Fecal metabolites in rats with ANIT-induced cholestasis compared with vehicle controls (negative-ion LC-MS)

Cholestasis was induced in male Sprague-Dawley rats by oral alpha-naphthyl isothiocyanate (ANIT), a toxicant that injures bile duct cells and impairs bile flow; controls received the olive-oil vehicle. Fecal pellets were extracted in methanol–water and profiled by untargeted reversed-phase LC-MS in negative ion mode.

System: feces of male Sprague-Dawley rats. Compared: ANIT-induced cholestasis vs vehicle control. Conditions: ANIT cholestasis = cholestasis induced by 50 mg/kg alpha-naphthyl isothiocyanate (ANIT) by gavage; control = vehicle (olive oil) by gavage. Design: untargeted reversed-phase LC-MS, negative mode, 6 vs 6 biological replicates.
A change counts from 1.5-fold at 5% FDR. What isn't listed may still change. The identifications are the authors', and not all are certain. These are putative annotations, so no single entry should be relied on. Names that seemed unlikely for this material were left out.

Of 23 compounds compared, 2 were higher and 3 lower in “ANIT cholestasis” than in “control”.

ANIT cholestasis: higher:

| compound | fold | consistent replicates |
| --- | --- | --- |
| Xanthurenic acid | 5.2× | 6/6 |
| Tryptophan | 2.4× | 6/6 |

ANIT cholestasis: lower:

| molecule | fold | consistent replicates |
| --- | --- | --- |
| 7-Ketodeoxycholic acid | 17× | 6/6 |
| Hexadecanedioic acid | 8.1× | 6/6 |
| Enterodiol | 2.9× | 6/6 |

The bile acid 7-ketodeoxycholic acid drops steeply in cholestatic feces. Tryptophan and xanthurenic acid, a product of tryptophan breakdown along the kynurenine pathway, are higher. The lignan-derived enterodiol is lower.